**Lipids of sedentary mouse heart (C57BL/6J) by positive-mode LC-MS**

Myocardium from sedentary C57BL/6J mice was extracted with methanol/MTBE/isopropanol and profiled by reverse-phase LC-MS in positive ion mode, which captures choline phospholipids, sphingomyelins, ceramides and neutral glycerolipids. These animals are the unexercised controls in a study of swimming-induced cardiac growth and the pentose phosphate pathway.

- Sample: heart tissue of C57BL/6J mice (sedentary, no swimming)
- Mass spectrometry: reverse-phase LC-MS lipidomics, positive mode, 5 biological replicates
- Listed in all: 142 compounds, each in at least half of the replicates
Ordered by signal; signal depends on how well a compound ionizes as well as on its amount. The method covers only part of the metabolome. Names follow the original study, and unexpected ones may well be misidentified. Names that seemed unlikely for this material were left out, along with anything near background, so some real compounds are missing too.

1. PC 16:0_22:6
2. PC 18:0_22:6
3. PC 16:0_18:2
4. PC 16:0_18:1
5. PC 36:4
6. PC 38:4
7. PC 16:0_16:0
8. PE 40:6
9. PC 38:5
10. PC 36:2
11. LPC 16:0
12. PC 36:1
13. PC O-38:7
14. PE P-16:0_22:6
15. PE 38:6
16. PC 40:5
17. LPC 18:0
18. PC O-38:6
19. PC 40:7
20. SM 18:1;O2/16:0
21. TG 18:1_18:2_18:2
22. TG 18:1_18:1_18:2
23. TG 16:0_18:1_18:2
24. SM 38:1;O2
25. LPC 18:2
26. PC 34:0
27. PE P-18:1_22:6
28. SM 40:1;2O
29. TG 16:1_18:1_18:2
30. TG 18:2_18:2_18:2
31. TG 18:0_18:1_18:2
32. TG 16:0_18:0_18:2
33. TG 16:0_16:1_18:1
34. PC 38:3
35. SM 36:1;O2
36. DG 18:2_18:2
37. PC 32:1
38. PS 40:6
39. PC 34:3
40. DG 18:1_18:2
41. PE 38:5
42. LPC 18:1
43. SM 18:1;O2/24:1
44. PE 40:5
45. TG 16:0_16:0_18:1
46. LPC 20:4
47. PE 18:0_18:2
48. PC O-34:1
49. PC O-40:7
50. PE 18:2_18:2
51. PI 38:4
52. PC O-32:0
53. SM 38:2;O2
54. DG 16:0_18:2
55. LPE 18:0
56. PC O-38:5
57. PC O-36:4
58. PE P-18:0_20:4
59. TG 16:0_16:1_18:2
60. PE P-16:0_20:4
61. PE P-16:0_22:5
62. TG 16:0_18:1_20:1
63. PC 38:2
64. PC O-40:6
65. TG 18:1_18:2_22:6
66. TG 16:0_18:2_22:5
67. PC O-36:2
68. SM 41:1;2O
69. TG 14:0_16:0_18:1
70. PC 36:5
71. Cer 18:1;O2/20:0
72. Cer 18:1;O2/22:0
73. SM 42:3;2O
74. TG 16:0_18:1_22:5
75. TG 14:0_16:0_18:2
76. PE 16:0_18:2
77. PE 18:0_18:1
78. TG 16:0_16:1_20:4
79. TG 16:0_18:0_18:1
80. PE 18:1_18:2
81. SM 42:1;2O
82. PC O-34:2
83. Cer 18:1;O2/18:0
84. TG 16:0_18:2_22:6
85. PE P-18:0_18:2
86. PE P-16:0_18:2
87. PS 38:4
88. PC 32:2
89. PC O-38:4
90. DG 18:1_18:1
91. PE P-16:0_18:1
92. LPE 16:0
93. LPC 16:1
94. TG 18:2_18:2_18:3
95. PC 36:0
96. PE P-18:0_22:5
97. TG 18:2_18:2_22:6
98. TG 16:0_16:0_16:0
99. Cer 18:1;O2/16:0
100. Cer 18:1;O2/24:1
101. PI 36:2
102. PI 40:6
103. DG 18:1_22:6
104. PE 18:0_22:4
105. LPC 17:0
106. DG 18:1_20:4
107. PC O-36:5
108. TG 14:0_16:1_18:2
109. TG 14:0_16:0_16:0
110. DG 16:0_18:1
111. Cer 18:1;O2/24:0
112. PE 38:3
113. CAR 18:0
114. TG 14:0_16:0_16:1
115. SM 18:2;2O/16:0
116. PC O-32:1
117. LPC 15:0
118. PI 38:3
119. TG 16:0_16:0_18:0
120. PE P-18:0_18:1
121. PE 16:0_18:0
122. PI 38:5
123. CAR 18:2
124. ST 27:1;O
125. TG 18:2_20:4_22:6
126. TG 16:1_18:2_22:6
127. Cer 18:0;O2/16:0
128. LPC 20:3
129. PC O-34:3
130. TG 18:2_22:6_22:6
131. TG 18:2_22:5_22:6
132. SPB 18:1;O2
133. DG 18:0_18:1
134. LPC 14:0
135. CAR 16:1
136. PE 44:12
137. SPB 18:0;O2
138. SM 18:1;O2/14:0
139. PI 38:6
140. TG 16:0_18:0_18:0
141. DG 16:0_16:0
142. TG 20:4_22:6_22:6

Phosphatidylcholines lead the list, headed by species carrying docosahexaenoate such as PC 16:0_22:6 and PC 18:0_22:6, with plasmalogen PE and sphingomyelins also prominent. Triacylglycerols rich in oleate and linoleate appear throughout; they may come from cardiomyocyte lipid droplets as well as any adhering fat. Acylcarnitines such as CAR 18:0 are also detected.